Title: 3-Hydroxy-12-oxocholanoic acid

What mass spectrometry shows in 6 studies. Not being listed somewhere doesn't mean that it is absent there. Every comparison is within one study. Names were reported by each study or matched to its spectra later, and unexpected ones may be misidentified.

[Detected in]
* feces (Mus musculus): 2 studies
* feces (Homo sapiens): 1 study
* colon contents (Mus musculus): 1 study
* colon (Mus musculus): 1 study
* colonic contents (Mus musculus): 1 study

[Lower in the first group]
* feces of mice | DSS-induced colitis vs healthy | 5-fold (n=9)